# 2-Deoxyribose 5-phosphate

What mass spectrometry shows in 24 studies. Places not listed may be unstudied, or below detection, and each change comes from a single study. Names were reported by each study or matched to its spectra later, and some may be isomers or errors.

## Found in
  liver (Mus musculus) | 3 studies
  cultured cells (Staphylococcus aureus) | 3 studies
  cultured cells (Escherichia coli) | 2 studies
  cultured cells (Salmonella enterica) | 2 studies
  salivary gland (Aedes aegypti) | 1 study
  cultured cells (Bacillus siamensis) | 1 study
  jejunum (Bos grunniens) | 1 study
  jejunum (Bos grunniens with Escherichia coli) | 1 study
  jejunum (Bos grunniens with Escherichia coli with Pediococcus pentosaceus) | 1 study
  larva (Danio rerio) | 1 study
  HCT116 cells (Homo sapiens) | 1 study
  AGS cells (Homo sapiens) | 1 study
  mycelium (Kitasatospora aureofaciens) | 1 study
  cultured cells (Mesorhizobium metallidurans) | 1 study
  lung (Mus musculus with Aspergillus fumigatus) | 1 study
  BV-2 cells (Mus musculus) | 1 study
  feces (Mus musculus) | 1 study
  cultured cells (Streptomyces coelicolor) | 1 study
  anammox biofilm (microbial community) | 1 study

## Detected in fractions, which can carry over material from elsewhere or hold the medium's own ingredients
  cultured cells, culture medium (Enterococcus faecium) | 1 study
  cultured cells, extracellular vesicles (Shewanella oneidensis) | 1 study